Plasma phospholipids and acylcarnitines across sampling points of Plasmodium coatneyi infection in rhesus macaques

Rhesus macaques (Macaca mulatta) were inoculated with Plasmodium coatneyi sporozoites and followed over 100 days, which covered an acute peak of parasitemia, recrudescences and chronic infection. Artemether was given at a subcurative dose at the first peak, and curative treatment followed at the end of the study. Plasma collected at successive time points was profiled with a targeted kit that measures phosphatidylcholines, lysophosphatidylcholines, sphingomyelins and acylcarnitines by flow-injection tandem mass spectrometry.

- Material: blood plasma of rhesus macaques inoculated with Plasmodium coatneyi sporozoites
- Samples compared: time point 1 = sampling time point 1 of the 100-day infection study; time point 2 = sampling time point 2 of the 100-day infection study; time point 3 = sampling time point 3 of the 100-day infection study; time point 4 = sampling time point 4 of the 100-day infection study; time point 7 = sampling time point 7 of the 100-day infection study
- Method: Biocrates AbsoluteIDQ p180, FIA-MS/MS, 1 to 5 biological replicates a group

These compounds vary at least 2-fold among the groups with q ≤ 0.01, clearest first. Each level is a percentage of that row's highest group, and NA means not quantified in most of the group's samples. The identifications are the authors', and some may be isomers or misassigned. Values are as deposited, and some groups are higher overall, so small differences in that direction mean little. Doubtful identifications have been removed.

| Name | time point 1 | time point 2 | time point 3 | time point 4 | time point 7 |
| --- | --- | --- | --- | --- | --- |
| PC 32:0 | 7 | 62 | 26 | 100 | 16 |
| LPC 17:0 | 92 | 13 | 40 | 22 | 100 |
| LPC 18:1 | 92 | 19 | 30 | 27 | 100 |
| PC 32:1 | 15 | 68 | 34 | 100 | 26 |
| LPC 16:1 | 60 | 19 | 27 | 29 | 100 |
| LPC 16:0 | 80 | 17 | 28 | 31 | 100 |
| LPC 18:2 | 100 | 20 | 28 | 26 | 86 |
| PC O-34:1 | 20 | 46 | 39 | 100 | 37 |
| LPC 20:3 | 94 | 31 | 31 | 41 | 100 |
| CAR 18:2 | 19 | 23 | 100 | 33 | 33 |
| PC 36:1 | 29 | 53 | 23 | 100 | 33 |
| PC 34:3 | 29 | 67 | 33 | 100 | 38 |
| LPC 20:4 | 97 | 36 | 52 | 43 | 100 |
| CAR 16:0 | 30 | 44 | 100 | 70 | 44 |
| PC O-36:4 | 37 | 34 | 41 | 100 | 65 |
| PC O-38:4 | 36 | 36 | 36 | 100 | 58 |
| PC 40:4 | 55 | 72 | 39 | 100 | 79 |
| PC 32:2 | 37 | 46 | 34 | 100 | 41 |
| CAR 5:0 | 35 | 100 | 86 | 56 | 40 |

Lysophosphatidylcholines (LPC 16:0, 16:1, 18:1, 18:2, 20:3, 20:4 and 17:0) are highest at time points 1 and 7 and fall to roughly 13–52% of their peak level at time points 2 to 4. Several diacyl and ether-linked PCs peak at time point 4 instead. Time point 3 rests on a single plasma sample, and a numbered time point need not match the same clinical phase in every animal, since one macaque was not successfully infected and the course of infection differed between individuals.